## HexCer 18:1;O2/24:1

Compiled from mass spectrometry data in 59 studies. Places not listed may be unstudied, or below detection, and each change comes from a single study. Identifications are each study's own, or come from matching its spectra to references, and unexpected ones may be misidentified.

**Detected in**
blood plasma (Homo sapiens) — 7 studies
liver (Mus musculus) — 4 studies
blood serum (Homo sapiens) — 3 studies
skin (Mus musculus) — 2 studies
brain (Eleutheronema tetradactylum) — 1 study
HCT116 cells (Homo sapiens) — 1 study
Huh7 cells (Homo sapiens) — 1 study
iPSC-derived brain organoids (Homo sapiens) — 1 study
colorectal tumor (Homo sapiens) — 1 study
breast cancer xenograft (Homo sapiens with Mus musculus) — 1 study
breast cancer xenograft (Homo sapiens with Mus musculus with Gallus gallus) — 1 study
feces (Homo sapiens) — 1 study
LIM1215 cells (Homo sapiens) — 1 study
HEC-1-B cells (Homo sapiens) — 1 study
breast milk (Homo sapiens) — 1 study
seminal plasma (Homo sapiens) — 1 study
N/TERT-1 cells (Homo sapiens) — 1 study
786-O xenograft tumor (Homo sapiens with Mus musculus) — 1 study
cortical organoids (Homo sapiens) — 1 study
saliva (Homo sapiens) — 1 study
urine (Homo sapiens) — 1 study
colorectal cancer organoids (Homo sapiens) — 1 study
meningioma (Homo sapiens) — 1 study
AGS cells (Homo sapiens) — 1 study
AGS cells (Homo sapiens with Human gammaherpesvirus 4) — 1 study
OVCAR-8 cells (Homo sapiens) — 1 study
786-O cells (Homo sapiens) — 1 study
corpus callosum (Homo sapiens) — 1 study
breast cancer cell lines (Homo sapiens) — 1 study
gastrocnemius muscle (Mus musculus) — 1 study
feces (Mus musculus) — 1 study
feces (Mus musculus with Romboutsia ilealis) — 1 study
EO771 cells (Mus musculus) — 1 study
cancer-associated adipocytes (Mus musculus) — 1 study
BV-2 cells (Mus musculus) — 1 study
skin wound (Mus musculus) — 1 study
spleen B cells (Mus musculus) — 1 study
heart (Mus musculus) — 1 study
inguinal white adipose tissue (Mus musculus) — 1 study
colon (Mus musculus) — 1 study
C2C12 cells (Mus musculus) — 1 study
hepatocytes (Mus musculus) — 1 study
milk (Mus musculus) — 1 study
blood serum (Mus musculus) — 1 study
brain (Mus musculus) — 1 study
CD8-positive T cells (Mus musculus) — 1 study
kidney (Mus musculus) — 1 study
bone marrow-derived megakaryocytes (Mus musculus) — 1 study
cerebral cortex (Mus musculus) — 1 study
hippocampus (Mus musculus) — 1 study
skeletal muscle satellite cells (Ovis aries) — 1 study
liver (Sus scrofa) — 1 study

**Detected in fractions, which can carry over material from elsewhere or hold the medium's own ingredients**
BV-2 cells, culture medium (Mus musculus) — 1 study

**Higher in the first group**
C6-ceramide vs DMSO, uninfected cells [human AGS gastric carcinoma cells]: 5x (n=3)
C6-ceramide vs DMSO, EBV-infected cells [human AGS gastric carcinoma cells]: 6.5x (n=3)
24 weeks vs 4 weeks of age [brains of C57BL/6J mice]: 2.1x (n=8)
32 weeks vs 4 weeks of age [brains of C57BL/6J mice]: 2.8x (n=8)
48 h activation vs naive (0 h) [splenic CD8+ T cells from 8-week-old C57BL/6J mice, cultured in vitro]: 2.1x (n=3)
96 h after activation vs naive (0 h) [splenic CD8+ T cells from 8-week-old C57BL/6J mice, cultured in vitro]: 3.8x (n=3)
ischemia-reperfusion injury (45 days) vs uninjured, aged mice [kidneys of male C57BL/6J mice]: 3.7x (n=3)
aged (12 months) vs young (8 weeks), both after ischemia-reperfusion injury [kidneys of male C57BL/6J mice]: 2.4x (n=3)
female vs male, both XX sex chromosomes [liver of mice]: 1.5x (n=10)

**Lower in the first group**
TOFA (8 h) vs DMSO [SV40 large T-immortalized mouse embryonic fibroblasts]: 1.6x (n=3)
TOFA plus erastin vs erastin alone (8 h) [SV40 large T-immortalized mouse embryonic fibroblasts]: 1.8x (n=3)
ECI2 overexpression vs negative control vector [human HCT116 colorectal cancer cells]: 3.2x (n=3)
Acaca deficiency vs control, day 8 after LCMV infection [donor T follicular helper cells sorted from spleens of mouse recipients 8 days after LCMV infection]: 2x (n=4)